## TG 18:3_34:3

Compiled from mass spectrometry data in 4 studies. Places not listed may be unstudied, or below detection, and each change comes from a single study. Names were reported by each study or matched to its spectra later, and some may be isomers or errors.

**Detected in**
- blood serum (Homo sapiens)  1 study
- blood plasma (Homo sapiens)  1 study
- EO771 cells (Mus musculus)  1 study

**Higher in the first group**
- mouse EO771 breast cancer cells | palmitoleic acid (5 µM, 2 days) vs DMSO | 2.4-fold (n=3)

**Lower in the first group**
- upper jaw bone around the first molar extraction site of 10-week-old mice | lymphatic endothelial cell ablation (Lyve1-DTA) vs Lyve1-tdTomato control, both after tooth extraction | 3.5-fold (n=6)